PC P-36:2

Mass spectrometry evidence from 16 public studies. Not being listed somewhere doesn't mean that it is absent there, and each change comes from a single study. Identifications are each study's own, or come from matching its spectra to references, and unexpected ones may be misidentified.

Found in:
- blood serum (Homo sapiens) [2 studies]
- blood plasma (Homo sapiens) [2 studies]
- heart (Mus musculus) [2 studies]
- wing (Bombyx mori) [1 study]
- lung (Canis lupus familiaris) [1 study]
- lung (Canis lupus familiaris with Toxocara canis) [1 study]
- skeletal muscle (Homo sapiens) [1 study]
- heart left ventricle (Homo sapiens) [1 study]
- breast milk (Homo sapiens) [1 study]
- HepG2 cells (Homo sapiens) [1 study]
- gastrocnemius muscle (Mus musculus) [1 study]
- liver (Mus musculus with Salmonella enterica) [1 study]
- liver (Mus musculus) [1 study]
- colon contents (Mus musculus) [1 study]
- colon contents (Mus musculus with Trichinella spiralis) [1 study]